Polar metabolites and fatty acids in mouse liver, control group (HILIC negative mode)

Livers were taken from control mice in a study of how spirulina, a nutrient-dense microalga, affects diet-induced fatty liver disease through the gut microbiota. Liver pieces were extracted with cold methanol, acetonitrile and water, and the polar fraction was profiled by untargeted hydrophilic-interaction LC-MS in negative ionization mode. This mode favours acids, so carboxylic acids, bile acids and anionic phospholipids are well represented.

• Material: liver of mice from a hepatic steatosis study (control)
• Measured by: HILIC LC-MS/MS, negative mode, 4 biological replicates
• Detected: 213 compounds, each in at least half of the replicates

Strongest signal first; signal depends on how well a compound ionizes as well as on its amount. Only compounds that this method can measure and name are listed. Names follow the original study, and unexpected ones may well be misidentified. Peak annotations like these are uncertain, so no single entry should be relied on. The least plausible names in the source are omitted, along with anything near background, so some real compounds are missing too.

• Oleic acid
• Tauro-beta-muricholic acid
• Palmitic acid
• Lactic acid
• Taurine
• Palmitoleic acid
• Uridine
• Arachidonic acid
• Tauroursodeoxycholic acid
• Taurocholic acid
• Inosine
• Hypoxanthine
• Xanthine
• Allantoin
• Isethionic acid
• Cholesterol sulfate
• PE 16:0_20:4
• Malic acid
• Glutathione
• Pyruvic acid
• Dehydroascorbic acid
• FA 22:6
• Dihomo-gamma-linolenic acid
• Myristic acid
• 2-Hydroxybutyric acid
• Leucine
• FA 20:1
• Docosapentaenoic acid
• Glutamine
• Alanine
• LPE 18:1
• PG 16:0_18:2
• Uracil
• PE 16:0_18:2
• AMP
• Lauric acid
• FA 20:2
• LPE 18:0
• Succinic acid
• Glutathione disulfide
• Xanthosine
• Indoxyl sulfate
• beta-Muricholic acid
• FA 22:4
• Phenylalanine
• Phosphate
• Hydroxyphenyllactic acid
• Valine
• PG 16:0_18:1
• Pantothenic acid
• Glutamic acid
• Pyroglutamic acid
• 2-Hydroxy-3-methylbutyric acid
• Ascorbic acid
• UDP-N-acetylglucosamine
• Gluconic acid
• LPG 18:1
• Glucose 6-phosphate
• Isovalerylglycine
• LPG 16:0
• PE 18:0_22:6
• Methionine
• Gly-Leu
• Proline
• 3-Hydroxybutyric acid
• Pentadecanoic acid
• Glycerophosphoethanolamine
• Heptadecanoic acid
• PE P-16:0_20:4
• 2-Hydroxyglutaric acid
• UMP
• Gly-Val
• Glycerol 3-phosphate
• Ursodeoxycholic acid
• Adenine
• 2-Oxobutanoic acid
• Ribulose 5-phosphate
• LPE 16:1
• 13-HODE
• Taurodeoxycholic acid
• Histidine
• N-Glycolylneuraminic acid
• N-Acetylglutamic acid
• LPG 18:2
• 4-Acetamidobutanoic acid
• Deoxyinosine
• Glycine
• Nicotinamide
• Hydroxypyruvic acid
• LPS 18:0
• S-Adenosylhomocysteine
• N-Acetylalanine
• 2-Hydroxyisocaproic acid
• Leu-Gln
• Fructose
• PI 18:0_20:4
• PE P-18:0/20:4
• Leu-Val
• 3-Methyl-2-oxobutanoic acid
• Serine
• 3-Hydroxydodecanoic acid
• Adenosine
• Leu-Leu
• Gly-His
• ADP-ribose
• Ile-Ser
• Leu-Phe
• Cysteine-glutathione disulfide
• Uric acid
• Asparagine
• PE P-16:0/22:6
• Capric acid
• Citric acid
• Caproic acid
• Taurolithocholic acid
• 4'-Phosphopantothenic acid
• PS 18:0_18:1
• Glucuronic acid
• Glyceric acid
• Isovaleric acid
• PS 18:0_20:4
• Dephospho-CoA
• PE 18:0_18:1
• Hexadecanedioic acid
• Glutaric acid
• Deoxyuridine
• Caprylic acid
• Gln-Val
• Benzoic acid
• 3-Hydroxyisovaleric acid
• 5-Aminopentanoic acid
• Guanosine
• Indolelactic acid
• Itaconic acid
• N-Acetylglucosamine 6-phosphate
• His-Leu
• N-Acetylglucosamine
• Methylmalonic acid
• CDP-ethanolamine
• Pseudouridine
• Malonic acid
• UDP-glucose
• Ile-Met
• Creatine
• cis-Aconitic acid
• CDP-choline
• CMP
• Gln-Asp
• Dihydroxyacetone phosphate
• alpha-Tocopherol
• 2-Aminoadipic acid
• 3-Hydroxyoctanoic acid
• ADP
• N1-Methyl-2-pyridone-5-carboxamide
• Gly-Met
• gamma-Glu-Glu
• 3-Hydroxydecanoic acid
• His-Ser
• 4-Hydroxyphenylpyruvic acid
• FAD
• Butyric acid
• gamma-Glu-Leu
• Glycolic acid
• IMP
• 3-Ureidopropionic acid
• (S)-3-Aminoisobutyric acid
• Gly-Phe
• N-Acetylneuraminic acid
• Carnosine
• N-Acetylaspartic acid
• 4-Hydroxyphenylacetic acid
• Creatinine
• NAD+
• Deoxycholic acid
• Kynurenic acid
• LPE 17:0
• Gly-Ser
• His-Val
• 2-Oxoglutaric acid
• Glu-Thr
• Gly-Pro
• Leu-Lys
• Lys-Glu
• Orotic acid
• Glycocholic acid
• 2-Aminobutyric acid
• Cytidine
• Glu-Leu
• Leu-Arg
• Phe-Ala
• Lys-Gln
• Leu-Asp
• 7-Ketolithocholic acid
• Leu-Trp
• Citrulline
• Hydrocinnamic acid
• GDP-mannose
• Methylimidazoleacetic acid
• Lys-Val
• Xanthurenic acid
• Indole-3-carboxaldehyde
• CMP-N-acetylneuraminic acid
• Bilirubin
• Pipecolic acid
• Urocanic acid
• Nicotinic acid
• UDP
• Indole-3-acetic acid
• PI 16:0_18:2
• Glycodeoxycholic acid
• Arginine
• Lithocholic acid 3-sulfate
• Deoxyguanosine

Free long-chain fatty acids (oleic, palmitic, palmitoleic, arachidonic) and taurine-conjugated bile acids lead the list. Tauro-beta-muricholic acid, a bile acid typical of mice, is among the most intense, alongside free taurine. Purine breakdown products from inosine and hypoxanthine through xanthine to allantoin are prominent, consistent with rodents having an active uricase.